DG 36:2

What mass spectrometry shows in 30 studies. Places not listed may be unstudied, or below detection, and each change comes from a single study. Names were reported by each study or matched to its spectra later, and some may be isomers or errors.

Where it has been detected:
blood plasma (Homo sapiens): 3 studies
liver (Mus musculus): 3 studies
seedling (Arabidopsis thaliana): 1 study
cultured cells (Escherichia coli): 1 study
skeletal muscle (Homo sapiens): 1 study
heart left ventricle (Homo sapiens): 1 study
neuroblastoma PDX-derived organoid cells (Homo sapiens): 1 study
breast milk (Homo sapiens): 1 study
lung (Homo sapiens): 1 study
blood serum (Homo sapiens): 1 study
gingiva (Homo sapiens): 1 study
OVCAR-8 cells (Homo sapiens): 1 study
gastrocnemius muscle (Mus musculus): 1 study
skeletal muscle (Mus musculus): 1 study
C2C12 cells (Mus musculus): 1 study
heart (Mus musculus): 1 study
inner ear (Mus musculus): 1 study
brown adipose tissue (Mus musculus): 1 study
liver (Rattus norvegicus): 1 study
cultured cells (Saccharomyces cerevisiae): 1 study
cultured cells (Schizosaccharomyces pombe): 1 study
leaf (Zea mays): 1 study

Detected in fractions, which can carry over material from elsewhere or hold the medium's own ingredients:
BV-2 cells, culture medium (Mus musculus): 1 study
brain, synaptic junctions (Mus musculus): 1 study
hepatocytes, lipid droplets (Mus musculus): 1 study

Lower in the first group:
TOFA (8 h) vs DMSO — SV40 large T-immortalized mouse embryonic fibroblasts — 2.9x (n=3)
TOFA plus erastin vs erastin alone (8 h) — SV40 large T-immortalized mouse embryonic fibroblasts — 2.5x (n=3)
200 mM NaCl (24 h) vs no NaCl, wild type — whole 11-day-old Arabidopsis thaliana seedlings grown on agar plates — 1.8x (n=5)